## Lipids of human PANC-1 pancreatic cancer cells, positive-ion mode

Untreated PANC-1 human pancreatic ductal adenocarcinoma cells were harvested, and their lipids were extracted and profiled by C30 reverse-phase LC-MS in positive-ion mode. This mode detects choline-containing phospholipids, sphingolipids, neutral lipids such as triglycerides, and acylcarnitines.

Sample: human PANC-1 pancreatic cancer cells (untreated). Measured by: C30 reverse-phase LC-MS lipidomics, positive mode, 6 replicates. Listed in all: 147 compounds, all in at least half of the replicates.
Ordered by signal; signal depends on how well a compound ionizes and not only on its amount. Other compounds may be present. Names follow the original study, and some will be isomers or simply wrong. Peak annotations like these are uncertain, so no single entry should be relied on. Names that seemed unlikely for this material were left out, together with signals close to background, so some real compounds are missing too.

  PC O-18:1_16:0
  PC O-16:0_16:1
  PE P-16:0_20:4
  PE P-16:0_22:6
  PE P-16:0_18:1
  PC O-16:0_20:4
  PE P-18:0_20:4
  PC O-16:0_18:2
  PE P-18:0_22:6
  PE P-18:1_20:4
  PE P-18:1_22:6
  PC O-18:0_20:4
  PC O-16:0_16:0
  PE P-16:0_22:4
  PE P-16:0_22:5
  PC 14:0_16:1
  Cer 18:1;O2/24:1
  PC 18:0_22:5
  PC 16:0_18:1
  PE P-16:0_16:1
  PE P-16:0_20:3
  PC 16:0_16:1
  PC 18:0_18:2
  PE P-18:0_20:3
  PE P-18:0_22:5
  Cer 18:1;O2/24:0
  PE P-16:0_18:2
  PE P-18:0_18:2
  PC 18:1_22:6
  SM 18:1;O2/16:0
  PE P-18:0_22:4
  PE P-18:1_22:4
  PC 16:0_18:2
  PC 14:0_16:0
  LPC O-16:0
  Cer 18:1;O2/16:0
  SM 18:1;O2/23:0
  TG 16:0_16:0_18:0
  PC 16:0_16:0
  TG 16:0_16:0_16:0
  PC 18:0_18:1
  LPC 16:1
  TG 16:0_18:1_18:1
  TG 16:0_18:0_18:1
  PE P-18:1_18:2
  CAR 16:0
  PC 16:0_20:3
  Cer 18:1;O2/22:0
  CAR 18:1
  TG 16:0_18:0_18:0
  BMP 22:6_22:6
  TG 16:0_18:1_22:6
  CAR 5:0
  LPC 14:0
  TG 18:1_18:1_18:1
  Coenzyme Q10
  TG 16:1_18:1_18:1
  TG 16:0_16:0_16:1
  TG 18:0_18:1_18:1
  TG 16:0_18:1_20:1
  LPE 18:0
  LPE 22:6
  TG 18:1_18:1_20:1
  PC 16:0_22:6
  TG 18:0_18:0_18:1
  PC 16:0_22:5
  PC 18:0_22:6
  LPE 20:4
  LPC O-18:1
  PC 16:0_20:4
  TG 16:0_16:1_20:1
  Hex2Cer 18:1;O2/16:0
  BMP 18:1_22:6
  TG 14:0_16:0_18:1
  TG 16:0_16:0_18:1
  TG 18:0_18:0_18:0
  LPC O-18:0
  SM 18:0;O2/16:0
  TG 16:0_18:2_22:6
  TG 14:0_16:0_16:0
  Hex2Cer 18:1;O2/24:0
  TG 16:1_16:1_18:1
  Cer 18:1;O2/23:0
  TG 16:0_16:1_22:6
  SM 18:1;O2/24:0
  SM 18:1;O2/16:1
  TG 18:0_18:1_22:6
  TG 16:0_18:1_20:2
  TG 18:0_18:1_20:1
  TG 14:0_16:0_16:1
  Cer 18:1;O2/18:0
  TG 16:0_18:0_20:1
  CAR 18:0
  TG 16:0_18:1_20:4
  TG 16:0_16:0_22:6
  TG 16:0_16:1_18:1
  SM 18:1;O2/14:0
  TG 16:0_18:1_18:2
  CAR 14:0
  TG 14:0_16:1_18:1
  SPB 18:1;O2
  TG 16:0_16:1_16:1
  TG 16:0_16:1_18:2
  CAR 16:1
  TG 18:0_18:2_20:4
  TG 14:0_14:0_16:1
  TG 18:1_18:2_22:6
  TG 14:0_14:0_16:0
  DG 18:0_22:6
  LPC 20:3
  LPE 18:2
  SM 18:1;O2/18:0
  TG 18:0_18:1_20:4
  TG 16:0_18:2_20:4
  TG 18:1_18:1_18:2
  TG 16:0_18:0_22:6
  CAR 2:0
  TG 16:0_18:1_22:5
  TG 16:0_18:1_22:4
  Cer 18:0;O2/24:0
  LPE 16:0
  Cer 18:1;O2/14:0
  TG 16:0_16:1_20:4
  TG 16:1_16:1_18:2
  CAR 4:0
  TG 14:0_18:0_18:2
  LPC 22:6
  TG 14:0_16:0_18:2
  LPC 16:0
  TG 18:1_18:1_22:4
  CAR 3:0
  TG 16:0_18:2_18:2
  TG 16:0_16:0_20:4
  Carnitine
  SM 18:1;O2/18:1
  LPC 18:1
  TG 16:1_18:1_18:2
  Cer 18:0;O2/16:0
  CAR 14:1
  TG 14:0_16:0_20:4
  LPC 18:0
  CAR 5:0;OH
  LPC 18:2
  CAR 6:0
  CAR 12:0
  LPC 20:4
  CAR 4:0;OH

Ether-linked phosphatidylcholines and plasmalogen phosphatidylethanolamines, many of the latter carrying arachidonate or docosahexaenoate, dominate the top of the list. Ceramides, sphingomyelins, triglycerides, acylcarnitines and coenzyme Q10 appear further down, as does bis(monoacylglycero)phosphate, a lipid of late endosomes and lysosomes. Signal varies greatly between lipid classes, so intensity ranks are not relative amounts.